**Cecal content metabolites in rats with LPS-induced acute lung injury compared with untreated controls (negative-ion LC-MS)**

Male Sprague-Dawley rats received a single intraperitoneal injection of lipopolysaccharide (LPS, 10 mg/kg), a bacterial cell-wall component that triggers systemic inflammation and acute lung injury. They were then given saline by gavage daily for a week. Control rats received saline without LPS. Cecal contents were collected 12 hours after the last gavage and profiled by untargeted reverse-phase LC-MS in negative ion mode; the material is a mixture of host, microbial and dietary compounds.

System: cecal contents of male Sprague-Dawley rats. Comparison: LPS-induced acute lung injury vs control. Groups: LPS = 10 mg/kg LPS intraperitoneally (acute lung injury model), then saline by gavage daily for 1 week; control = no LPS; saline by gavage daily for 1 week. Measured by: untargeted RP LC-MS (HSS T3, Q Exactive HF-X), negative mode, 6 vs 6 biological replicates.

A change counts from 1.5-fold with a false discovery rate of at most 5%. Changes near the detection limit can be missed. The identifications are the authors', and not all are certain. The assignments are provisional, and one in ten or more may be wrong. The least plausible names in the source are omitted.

Of 35 compounds compared, 1 was higher and none lower in “LPS” than in “control”.

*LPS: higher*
• Pyridoxine: 5.2x, q=0.004

Pyridoxine, a form of vitamin B6 supplied in chow and also made by some gut bacteria, was found higher after LPS. Systemic LPS causes sickness behaviour and reduced feeding, so differences in diet-derived compounds in the cecum may reflect food intake or gut transit rather than changes in microbial metabolism.